Title: Polar metabolites in fission yeast at 0.08% glucose compared with standard 2% glucose

Schizosaccharomyces pombe cells grown in EMM2 minimal medium with 0.08% (4.4 mM) glucose were compared with cells in the standard 2% (111 mM). At this concentration cells still divide, but the timing of division becomes stochastic. Polar metabolites were measured by HILIC LC-MS in negative ion mode.

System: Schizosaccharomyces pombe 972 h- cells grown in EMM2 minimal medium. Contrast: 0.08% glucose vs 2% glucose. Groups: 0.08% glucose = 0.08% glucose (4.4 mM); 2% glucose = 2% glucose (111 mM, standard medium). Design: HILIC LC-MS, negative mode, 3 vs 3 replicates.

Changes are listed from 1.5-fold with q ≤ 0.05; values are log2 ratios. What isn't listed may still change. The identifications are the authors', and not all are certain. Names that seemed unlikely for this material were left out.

Of 18 compounds tested, 7 were higher and 5 lower in “0.08% glucose” than in “2% glucose”.

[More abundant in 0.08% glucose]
- Trehalose: +7.3
- Glutathione disulfide: +1.8
- CTP: +1.3
- GDP-glucose: +1.2
- UTP: +0.9
- UDP-N-acetylglucosamine: +0.8
- Glutathione: +0.7

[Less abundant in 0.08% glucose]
- Inosine: -3.0
- Xanthosine: -2.9
- Fructose 1,6-bisphosphate: -1.4
- Fructose 6-phosphate: -1.2
- Glycerophosphoinositol: -1.1

Trehalose is 160-fold higher. Nucleotide sugars (GDP-glucose, UDP-N-acetylglucosamine), the triphosphates CTP and UTP, and both forms of glutathione rise modestly. Inosine and xanthosine fall about 8-fold, whereas fructose 1,6-bisphosphate drops only 2.6-fold.